Polar metabolites detected in human iPSC-derived BrainSpheres by negative-mode HILIC LC-MS

BrainSpheres are small three-dimensional neural cultures grown from neural progenitors derived from human induced pluripotent stem cells. They were differentiated for about seven weeks and then either left untreated or exposed to the solvent propylene glycol butyl ether, its main metabolite 2-butoxypropanoic acid, or the copper chelator cuprizone. Polar metabolites were extracted in methanol–water and mostly matched to an in-house library of reference standards by retention time and accurate mass, with a few tentative annotations from fragmentation spectra. This page lists the compounds identified across all conditions together and gives no amounts.

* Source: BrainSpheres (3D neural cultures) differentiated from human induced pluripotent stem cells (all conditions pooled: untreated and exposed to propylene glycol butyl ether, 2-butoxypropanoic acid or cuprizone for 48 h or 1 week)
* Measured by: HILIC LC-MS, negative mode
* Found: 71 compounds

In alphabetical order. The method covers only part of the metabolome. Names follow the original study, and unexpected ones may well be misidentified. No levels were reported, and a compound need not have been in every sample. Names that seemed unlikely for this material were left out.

* 2-Aminoadipic acid
* 4-Hydroxyproline
* Adenosine
* ADP
* Alanine
* AMP
* Arginine
* Asparagine
* Aspartic acid
* ATP
* CDP
* CDP-choline
* cis-Aconitic acid
* Citrulline
* CMP
* Creatine
* Creatinine
* CTP
* Cytidine
* Deoxyuridine
* Folic acid
* Fructose 1,6-bisphosphate
* Fructose 6-phosphate
* Fumaric acid
* GABA
* GDP
* Glucose
* Glucose 6-phosphate
* Glutamic acid
* Glutamine
* Glutathione
* Glycerol 3-phosphate
* Glycerophosphoethanolamine
* GMP
* GTP
* Guanine
* Guanosine
* Hypoxanthine
* Inosine
* Isoleucine
* Leucine
* Lysine
* Methionine
* N-Acetylaspartic acid
* N-Acetylaspartylglutamic acid
* N-Acetylglucosamine phosphate
* N-Acetylneuraminic acid (tentative)
* Ophthalmic acid
* Pantothenic acid
* Phenylalanine
* Phosphocreatine
* Phosphoethanolamine
* Phosphoglyceric acid
* Proline
* Pseudouridine
* Pyroglutamic acid
* Serine
* Succinic acid
* Taurine
* Threonine
* Tryptophan
* Tyrosine
* UDP
* UDP-glucose
* UDP-glucuronic acid
* UMP
* Uracil
* Uridine
* UTP
* Valine
* Xanthine

N-acetylaspartate and N-acetylaspartylglutamate were detected, two metabolites made mainly by neurons, along with the neurotransmitters GABA and glutamate. The list also covers the creatine–phosphocreatine energy buffer, nucleotides from mono- to triphosphates, glycolytic and citric acid cycle intermediates, and glutathione with its analogue ophthalmic acid. Because treated and untreated cultures are pooled here, some compounds could come from only some of the conditions.